FA 10:1

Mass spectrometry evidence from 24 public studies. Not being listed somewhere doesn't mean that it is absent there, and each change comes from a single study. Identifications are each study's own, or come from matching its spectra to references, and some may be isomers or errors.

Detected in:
blood plasma (Homo sapiens) | 9 studies
blood serum (Homo sapiens) | 4 studies
blood serum (Mus musculus) | 4 studies
liver (Mus musculus) | 2 studies
colostrum (Homo sapiens) | 1 study
feces (Homo sapiens) | 1 study
urine (Homo sapiens) | 1 study
patient-derived xenograft tumor (Homo sapiens with Mus musculus) | 1 study
pancreas (Homo sapiens) | 1 study
cecal contents (Mus musculus) | 1 study
epididymal white adipose tissue (Mus musculus) | 1 study
skeletal muscle (Mus musculus) | 1 study
visceral white adipose tissue (Mus musculus) | 1 study
blood serum (Rattus norvegicus) | 1 study
supragingival dental plaque (microbial community with Homo sapiens) | 1 study

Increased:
blood serum of 87-week-old female C57BL/6J mice | calorie restriction (fasted overnight) vs ad libitum feeding (not fasted) | 2.3-fold (n=8)
blood serum of 87-week-old female C57BL/6J mice | 4 h time-restricted feeding (fasted overnight) vs ad libitum feeding (not fasted) | 1.6-fold (n=7)
blood serum of 87-week-old female C57BL/6J mice | 8 h time-restricted feeding (fasted overnight) vs ad libitum feeding (not fasted) | 1.6-fold (n=7)
xenografts in Swiss nude mice of an IACS-010759-responsive patient-derived ER+ breast cancer bone metastasis model | IACS-010759 vs untreated, IACS-responsive PDX | 2.6-fold (n=5)